**Plasma triacylglycerol species in wild-type C57BL/6J mice on a high-fat diet versus chow**

Male C57BL/6J mice were either kept on a carbohydrate-rich chow diet or switched at 12 weeks of age to a diet with 55% of calories from fat, and all were killed at 4 months. Dietary fat suppresses hepatic de novo lipogenesis, the synthesis of mainly palmitate and oleate from carbohydrate. Plasma lipids were measured by direct-infusion mass spectrometry, which reports triacylglycerols by total acyl carbons and double bonds.

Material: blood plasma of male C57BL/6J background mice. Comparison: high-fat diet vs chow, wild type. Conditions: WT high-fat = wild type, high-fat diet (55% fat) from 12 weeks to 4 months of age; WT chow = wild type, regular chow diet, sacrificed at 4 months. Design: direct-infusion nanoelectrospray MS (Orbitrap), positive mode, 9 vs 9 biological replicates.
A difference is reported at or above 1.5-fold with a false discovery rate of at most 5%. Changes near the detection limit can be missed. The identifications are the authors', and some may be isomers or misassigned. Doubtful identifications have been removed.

Of 35 compounds tested, 6 were higher and 7 lower in “WT high-fat” than in “WT chow”.

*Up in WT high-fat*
TG 56:6: 3.9-fold, 9/9 agree
TG 54:5: 2.4-fold, 9/9 agree
TG 54:6: 2.3-fold, 9/9 agree
TG 52:6: 1.9-fold, 9/9 agree
TG 52:5: 1.7-fold, 9/9 agree
TG 52:4: 1.5-fold, 9/9 agree

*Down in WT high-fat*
TG 50:1: 4.6-fold, 9/9 agree
TG 50:2: 3.2-fold, 9/9 agree
TG 52:2: 2.8-fold, 9/9 agree
TG 50:3: 2.7-fold, 9/9 agree
TG 58:8: 2-fold, 9/9 agree
TG 56:7: 1.8-fold, 9/9 agree
TG 56:8: 1.6-fold, 9/9 agree

On the high-fat diet, short, less unsaturated species such as TG 50:1, 50:2, 50:3 and 52:2 decrease, consistent with suppressed de novo lipogenesis. Several polyunsaturated species (TG 56:6, 54:5, 54:6) increase, but others (TG 56:7, 56:8, 58:8) decrease. These changes may partly reflect the fatty acid make-up of the high-fat diet, which is not specified.